## 2-Oxoarginine

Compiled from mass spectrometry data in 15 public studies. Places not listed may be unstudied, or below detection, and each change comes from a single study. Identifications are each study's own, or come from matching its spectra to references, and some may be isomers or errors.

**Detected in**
blood plasma (Homo sapiens) [4 studies]
blood serum (Mus musculus) [2 studies]
liver (Mus musculus) [2 studies]
venom (Agkistrodon piscivorus) [1 study]
venom (Bothrops moojeni) [1 study]
venom (Bungarus multicinctus) [1 study]
venom (Cerastes cerastes) [1 study]
venom (Crotalus durissus) [1 study]
venom (Crotalus viridis) [1 study]
venom (Daboia siamensis) [1 study]
Ramos cells (Homo sapiens) [1 study]
feces (Homo sapiens) [1 study]
urine (Homo sapiens) [1 study]
seed (Medicago truncatula) [1 study]
venom (Micrurus spixii) [1 study]
venom (Micrurus surinamensis) [1 study]
blood plasma (Mus musculus) [1 study]
epididymal white adipose tissue (Mus musculus) [1 study]
skeletal muscle (Mus musculus) [1 study]
venom (Naja kaouthia) [1 study]
venom (Ophiophagus hannah) [1 study]
venom (Ovophis okinavensis) [1 study]
venom (Protobothrops elegans) [1 study]
venom (Protobothrops flavoviridis) [1 study]
cecal content (Rattus norvegicus) [1 study]
blood serum (Rattus norvegicus) [1 study]
heart (Sus scrofa) [1 study]

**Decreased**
acute GVHD onset vs no GVHD (day 90), allogeneic stem cell transplant recipients — human EDTA blood plasma from adults in HLA-identical sibling stem cell transplant pairs — 1.7-fold (n=26)
transplant recipients at acute GVHD onset vs healthy sibling donors — human EDTA blood plasma from adults in HLA-identical sibling stem cell transplant pairs — 2.3-fold (n=26)